Title: LPC P-18:0

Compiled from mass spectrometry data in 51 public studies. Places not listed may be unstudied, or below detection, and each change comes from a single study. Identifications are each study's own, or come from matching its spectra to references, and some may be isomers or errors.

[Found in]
- blood plasma (Homo sapiens); 8 studies
- blood serum (Mus musculus); 6 studies
- blood serum (Homo sapiens); 4 studies
- liver (Mus musculus); 3 studies
- heart (Mus musculus); 3 studies
- A549 cells (Homo sapiens); 2 studies
- blood serum (Rattus norvegicus); 2 studies
- liver (Aquarana catesbeiana); 1 study
- blood serum (Bos taurus); 1 study
- liver (Canis lupus familiaris); 1 study
- lung (Canis lupus familiaris); 1 study
- lung (Canis lupus familiaris with Toxocara canis); 1 study
- blood plasma (Gallus gallus); 1 study
- blood plasma (Gallus gallus with Mycoplasma synoviae); 1 study
- bronchoalveolar lavage fluid (Homo sapiens with Mycoplasma pneumoniae); 1 study
- Huh7 cells (Homo sapiens); 1 study
- skeletal muscle (Homo sapiens); 1 study
- heart left ventricle (Homo sapiens); 1 study
- HCT116 cells (Homo sapiens); 1 study
- A549 cells (Homo sapiens with Alphainfluenzavirus influenzae); 1 study
- AGS cells (Homo sapiens); 1 study
- H9 embryonic stem cells (Homo sapiens); 1 study
- colon (Mus musculus); 1 study
- gastrocnemius muscle (Mus musculus); 1 study
- colon contents (Mus musculus); 1 study
- brown adipose tissue (Mus musculus); 1 study
- RAW264.7 cells (Mus musculus); 1 study
- hippocampus (Mus musculus); 1 study
- longissimus dorsi muscle (Ovis aries); 1 study
- lung (Rattus norvegicus); 1 study
- intestine (Seriola dumerili); 1 study
- blood serum (Sus scrofa); 1 study
- bone marrow adipose tissue (Sus scrofa); 1 study
- mesenteric adipose tissue (Sus scrofa); 1 study

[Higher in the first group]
- PRODH knockdown vs scrambled shRNA, primed state [human H9 embryonic stem cells]: 1.8-fold (n=6)
- Toxocara canis infection (36 days) vs saline control [lung of specific-pathogen-free Beagle puppies]: 1.8-fold (n=9)

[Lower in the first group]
- Newcastle disease virus infection (MOI 3, 24 h) vs mock [human A549 lung carcinoma cells]: 2.4-fold (n=5)
- influenza A H1N1 (WSN) infection vs mock [human A549 lung adenocarcinoma cells]: 1.7-fold (n=6)
- FH-deficient RCC vs no-tumor controls [human blood plasma]: 3.5-fold (n=10)
- FH-deficient RCC vs FH-wildtype RCC [human blood plasma]: 2.4-fold (n=10)
- fatal vs asymptomatic COVID-19 [serum of adult COVID-19 patients without major comorbidities]: 1.9-fold (n=16)
- Taz knockout vs wild type, both on control chow [heart of mice]: 4.2-fold (n=6)